## TG 14:0_18:1_18:3

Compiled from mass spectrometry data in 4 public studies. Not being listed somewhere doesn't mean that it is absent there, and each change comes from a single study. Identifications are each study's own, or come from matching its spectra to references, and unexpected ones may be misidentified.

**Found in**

• cultured cells (Emiliania huxleyi)	1 study
• cultured cells (Emiliania huxleyi with Emiliania huxleyi virus)	1 study
• breast milk (Homo sapiens)	1 study
• blood serum (Homo sapiens)	1 study
• milk (Mus musculus)	1 study